**Untargeted negative-mode LC-MS survey of metabolites in mouse intestinal contents**

Intestinal contents from laboratory mice were bead-milled in methanol and analysed by reverse-phase liquid chromatography with high-resolution mass spectrometry in negative ion mode. The intestinal segment sampled and the experimental groups are not described, so this page pools all intestinal-content samples. Contents mix dietary material, host secretions such as bile and microbial products. Annotations are putative, based on accurate mass and, where available, fragment spectra.

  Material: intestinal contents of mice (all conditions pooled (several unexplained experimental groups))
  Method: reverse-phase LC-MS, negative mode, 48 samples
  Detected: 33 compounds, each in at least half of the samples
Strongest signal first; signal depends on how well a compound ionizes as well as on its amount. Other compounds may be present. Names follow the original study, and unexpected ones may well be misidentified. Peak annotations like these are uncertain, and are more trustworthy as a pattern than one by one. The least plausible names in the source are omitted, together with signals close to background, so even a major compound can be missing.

  3-Oxocholic acid
  Glutamic acid
  Leucine
  Daidzein
  Taurine
  Tyrosine
  Gluconic acid
  Palmitic acid
  N-Acetylglucosamine
  Glucuronic acid
  Succinic acid
  Ferulic acid
  Cholesterol sulfate
  Serine
  Genistein
  Cytidine
  Aspartic acid
  3-Methyl-2-oxovaleric acid
  3-Hydroxybutyric acid
  Dimethylglycine
  3-Hydroxy-3-methylglutaric acid
  LPA 16:0
  N-Acetylleucine
  Azelaic acid
  Arabitol
  Citric acid
  Protocatechuic acid
  Equol
  Maltotetraose
  Ala-Leu
  CAR 2:0
  Gly-Tyr
  Taurodeoxycholic acid

A bile acid, 3-oxocholic acid, tops the list, with free amino acids such as glutamic acid and leucine close behind. Soy isoflavones (daidzein, genistein) are detected together with equol, which gut bacteria form from daidzein; these most likely come from the chow.